**Flavonoids in leaves compared with roots of Hemerocallis citrina**

Leaves and roots were separated from field-grown Hemerocallis citrina cv. Datonghuanghua, with tissue from fifteen plants pooled. Each organ was freeze-dried, extracted in 70% methanol and profiled for flavonoids by widely targeted UPLC-MS/MS with library-based identification. Flavonols in leaves help screen out ultraviolet light and scavenge reactive oxygen.

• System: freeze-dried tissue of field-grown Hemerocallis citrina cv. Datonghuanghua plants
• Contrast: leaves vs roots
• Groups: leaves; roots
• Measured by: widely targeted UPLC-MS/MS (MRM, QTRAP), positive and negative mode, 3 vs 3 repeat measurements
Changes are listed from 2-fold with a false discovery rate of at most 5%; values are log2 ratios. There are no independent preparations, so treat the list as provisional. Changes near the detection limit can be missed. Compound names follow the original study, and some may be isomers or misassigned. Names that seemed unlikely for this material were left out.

Of 12 compounds tested, 10 were higher and none lower in “leaves” than in “roots”.

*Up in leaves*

| metabolite | log2 ratio | consistent replicates | q |
| --- | --- | --- | --- |
| Isorhamnetin | +10.1 | 3/3 | 1e-05 |
| Isoquercitrin (tentative) | +9.7 | 3/3 | 4e-05 |
| Luteolin 7-glucoside | +9.6 | 3/3 | 3e-05 |
| Kaempferol | +9.1 | 3/3 | 2e-05 |
| Quercetin | +8.3 | 3/3 | 2e-06 |
| Quercitrin | +8.3 | 3/3 | 0.0001 |
| Catechin | +6.3 | 3/3 | 2e-06 |
| Apigenin | +1.5 | 3/3 | 0.004 |

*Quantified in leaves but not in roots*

| name | replicates detected |
| --- | --- |
| Kaempferol 3-O-rutinoside | 3/3 |
| Isoorientin | 3/3 |

Leaves exceed roots by roughly 300- to 1,100-fold for isorhamnetin, isoquercitrin, luteolin 7-glucoside, kaempferol, quercetin and quercitrin. The flavanol catechin shows a smaller rise. Apigenin differs only slightly between the two organs. Kaempferol 3-O-rutinoside and isoorientin were not detected in roots. The three replicates per organ are repeat extractions of one pooled harvest, so they are technical, not biological, replicates.